## Metabolites in rectal feces of pre-weaning Hu sheep lambs, positive-ion LC-MS

Fecal material was swabbed from the rectum of Hu sheep lambs three days before weaning, in lambs due to be weaned at 30, 40 or 50 days of age. At this stage lambs are still suckling, and their intestinal microbes are becoming established. Untargeted reverse-phase LC-MS in positive ion mode was used, with compounds identified against spectral libraries.

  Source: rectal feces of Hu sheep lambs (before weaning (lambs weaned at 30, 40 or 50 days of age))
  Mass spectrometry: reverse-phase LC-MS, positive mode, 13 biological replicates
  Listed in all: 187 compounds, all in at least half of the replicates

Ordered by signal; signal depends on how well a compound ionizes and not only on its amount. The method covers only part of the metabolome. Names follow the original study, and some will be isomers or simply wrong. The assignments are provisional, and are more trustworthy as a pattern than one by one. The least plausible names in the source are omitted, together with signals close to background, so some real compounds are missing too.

| Rank | Compound |
| --- | --- |
| 1 | Phenylalanine |
| 2 | Nicotinic acid |
| 3 | Uracil |
| 4 | Thymine |
| 5 | Proline |
| 6 | Tyrosine |
| 7 | Choline |
| 8 | Methionine |
| 9 | Kynurenic acid |
| 10 | Oleic acid |
| 11 | Ile-Pro |
| 12 | Citrulline |
| 13 | Deoxycarnitine |
| 14 | Tryptophan |
| 15 | GABA |
| 16 | N-Acetylcadaverine |
| 17 | Pantothenic acid |
| 18 | N-Acetylglucosamine |
| 19 | Trigonelline |
| 20 | 12-Ketodeoxycholic acid |
| 21 | Cytosine |
| 22 | 4-Pyridoxic acid |
| 23 | Phe-Pro |
| 24 | Thr-Pro |
| 25 | Carnitine |
| 26 | Methionine sulfoxide |
| 27 | Indole-3-carboxaldehyde |
| 28 | Ile-Tyr |
| 29 | Tyr-Pro |
| 30 | Creatine |
| 31 | N-Acetylmuramic acid |
| 32 | Muramic acid |
| 33 | N6-Acetyllysine |
| 34 | Leu-Val |
| 35 | 4-Guanidinobutanoic acid |
| 36 | CAR 2:0 |
| 37 | 4-Hydroxybenzaldehyde |
| 38 | Glu-Leu |
| 39 | Biotin |
| 40 | Deoxyguanosine |
| 41 | N-Acetylproline |
| 42 | Deoxyuridine |
| 43 | Thr-Leu |
| 44 | Lysine |
| 45 | Leu-Glu |
| 46 | Ile-Leu |
| 47 | Val-Ile |
| 48 | Val-Val |
| 49 | Deoxycholic acid |
| 50 | Gly-Pro |
| 51 | Threonine |
| 52 | Val-Lys |
| 53 | Imidazolepropionic acid |
| 54 | Thr-Phe |
| 55 | Indoleacrylic acid |
| 56 | Creatinine |
| 57 | Glucosamine |
| 58 | Val-Tyr |
| 59 | Phe-Thr |
| 60 | Lys-Pro |
| 61 | Lithocholic acid |
| 62 | Uric acid |
| 63 | N-Acetylleucine |
| 64 | Trp-Pro |
| 65 | Gly-Ile |
| 66 | Tryptamine |
| 67 | Daidzein |
| 68 | Phe-Glu |
| 69 | gamma-Glu-Phe |
| 70 | Gly-Phe |
| 71 | Trimethyllysine |
| 72 | Lys-Ile |
| 73 | Pyridoxine |
| 74 | CAR 5:0 |
| 75 | Phe-Leu |
| 76 | MG 16:0 |
| 77 | CAR 4:0 |
| 78 | N-Acetylvaline |
| 79 | Sphingosine |
| 80 | Pseudouridine |
| 81 | Indole-3-propionic acid |
| 82 | N-Acetylarginine |
| 83 | Urobilin |
| 84 | Lys-Leu |
| 85 | Phe-Gly |
| 86 | Arg-Ile |
| 87 | 4-Aminobenzoic acid |
| 88 | Alanine |
| 89 | Glycerophosphocholine |
| 90 | gamma-Glu-Tyr |
| 91 | Cholic acid |
| 92 | Sphinganine |
| 93 | Leu-Ala |
| 94 | Phe-Val |
| 95 | CAR 3:0 |
| 96 | N-Acetylmethionine |
| 97 | Ferulic acid |
| 98 | N1-Acetylspermidine |
| 99 | Xanthurenic acid |
| 100 | Palmitoleic acid |
| 101 | Ala-Phe |
| 102 | Pro-Pro |
| 103 | Pro-Leu |
| 104 | Pro-Arg |
| 105 | Tyr-Val |
| 106 | Gly-Val |
| 107 | Imidazoleacetic acid |
| 108 | Ala-Glu |
| 109 | LPC 18:2 |
| 110 | Phytosphingosine |
| 111 | Lys-Phe |
| 112 | N-Acetylphenylalanine |
| 113 | Ile-Arg |
| 114 | Asp-Leu |
| 115 | N-Acetyltyrosine |
| 116 | Gly-Tyr |
| 117 | Pro-Gln |
| 118 | Indole-3-carboxylic acid |
| 119 | Val-Trp |
| 120 | Pro-Val |
| 121 | Histamine |
| 122 | Ile-Lys |
| 123 | Ile-Asp |
| 124 | Val-Phe |
| 125 | Asp-Phe |
| 126 | CAR 16:0 |
| 127 | His-Leu |
| 128 | Thr-Trp |
| 129 | Enterolactone |
| 130 | Ile-Trp |
| 131 | Equol |
| 132 | Ornithine |
| 133 | Hydroxyproline |
| 134 | dGMP |
| 135 | gamma-Glu-Met |
| 136 | Leu-Phe |
| 137 | Leu-Gly |
| 138 | 3-Ureidopropionic acid |
| 139 | Hippuric acid |
| 140 | gamma-Glu-Glu |
| 141 | Deoxyadenosine |
| 142 | Ser-Leu |
| 143 | Xanthosine |
| 144 | Ala-Leu |
| 145 | LPC 16:1 |
| 146 | Leu-Trp |
| 147 | Ser-Val |
| 148 | Taurocholic acid |
| 149 | Phe-Arg |
| 150 | Guanosine |
| 151 | Ala-Val |
| 152 | Pyridoxamine |
| 153 | 3-Methyl-2-oxobutanoic acid |
| 154 | Phe-Phe |
| 155 | MG 18:1 |
| 156 | 3-Hydroxy-7,12-dioxocholanoic acid |
| 157 | N-Acetylneuraminic acid |
| 158 | CAR 10:0 |
| 159 | Glycocholic acid |
| 160 | 4-Hydroxycinnamic acid |
| 161 | N-Acetylthreonine |
| 162 | Glycine |
| 163 | Azelaic acid |
| 164 | CAR 18:0 |
| 165 | Uridine |
| 166 | dAMP |
| 167 | Gly-Leu |
| 168 | N-Acetyltryptophan |
| 169 | LPC 18:0 |
| 170 | LPC 20:4 |
| 171 | 1-Methyladenosine |
| 172 | Glycochenodeoxycholic acid |
| 173 | N-Acetylglutamic acid |
| 174 | LPE 18:1 |
| 175 | Formononetin |
| 176 | Asp-Pro |
| 177 | CAR 18:2 |
| 178 | 3-Hydroxy-3-methylglutaric acid |
| 179 | Ile-Thr |
| 180 | Glutamine |
| 181 | LPE 18:0 |
| 182 | Ile-Asn |
| 183 | LPE 16:0 |
| 184 | Leu-Thr |
| 185 | Deoxycytidine |
| 186 | Leu-Gln |
| 187 | beta-Sitosterol |

Aromatic and other amino acids, nicotinic acid, the pyrimidine bases uracil and thymine, and choline head the list, followed by many dipeptides and N-acetylated amino acids, products of protein digestion and microbial metabolism. Secondary bile acids such as 12-ketodeoxycholic, deoxycholic and lithocholic acid appear, which gut bacteria make from host bile acids. Plant-derived compounds such as daidzein and ferulic acid suggest that some solid feed is already being eaten before weaning, though such compounds can also reach the lamb through ewe milk.